Title: TG 20:1_34:2

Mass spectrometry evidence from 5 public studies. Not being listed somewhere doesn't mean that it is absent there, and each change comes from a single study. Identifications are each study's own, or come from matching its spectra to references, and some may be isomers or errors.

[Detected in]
* N/TERT-1 cells (Homo sapiens) — 1 study
* blood serum (Homo sapiens) — 1 study
* blood plasma (Homo sapiens) — 1 study
* breast cancer cell lines (Homo sapiens) — 1 study
* EO771 cells (Mus musculus) — 1 study

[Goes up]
* palmitoleic acid (5 µM, 2 days) vs DMSO [mouse EO771 breast cancer cells]: 24-fold (n=3)